Title: Metabolites in Salmonella Typhimurium lacking the slyA regulator compared with wild type, grown in M9 broth

SlyA is a MarR-family transcriptional regulator that Salmonella Typhimurium needs to survive inside host cells. It controls hundreds of genes, partly by relieving silencing by the nucleoid protein H-NS. A slyA deletion mutant and its wild-type parent were grown in M9 minimal broth to mid-exponential phase (OD about 0.6). The cells were quenched in cold methanol and extracted with hot ethanol, and the extracts were profiled by targeted GC-MS/MS of trimethylsilyl derivatives.

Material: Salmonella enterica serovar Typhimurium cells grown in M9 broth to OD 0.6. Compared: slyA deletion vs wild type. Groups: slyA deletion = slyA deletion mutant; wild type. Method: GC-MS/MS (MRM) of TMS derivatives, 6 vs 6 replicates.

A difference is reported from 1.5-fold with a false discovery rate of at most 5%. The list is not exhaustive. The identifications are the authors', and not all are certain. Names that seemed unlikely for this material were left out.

Of 40 compounds compared, none was higher and 4 lower in “slyA deletion” than in “wild type”.

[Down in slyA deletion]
name	fold
Uracil	3.1x
Adenosine	2.5x
Palmitoleic acid	2.3x
Isoleucine	2x

The compounds lower in the mutant do not form one pathway: two are nucleobase-related (uracil and adenosine), one is a monounsaturated fatty acid (palmitoleic acid) and one is a branched-chain amino acid (isoleucine). Only one deletion strain was compared with its parent, so effects of secondary mutations cannot be ruled out.